# PE O-40:7

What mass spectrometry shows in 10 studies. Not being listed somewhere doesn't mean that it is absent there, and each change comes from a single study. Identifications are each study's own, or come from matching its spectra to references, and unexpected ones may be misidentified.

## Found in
blood plasma (Homo sapiens) — 2 studies
neuroblastoma PDX-derived organoid cells (Homo sapiens) — 1 study
esophageal squamous cell carcinoma cells (Homo sapiens) — 1 study
brain organoids (Homo sapiens) — 1 study
blood serum (Homo sapiens) — 1 study
heart (Mus musculus) — 1 study
inner ear (Mus musculus) — 1 study
brown adipose tissue (Mus musculus) — 1 study
cerebral cortex (Mus musculus) — 1 study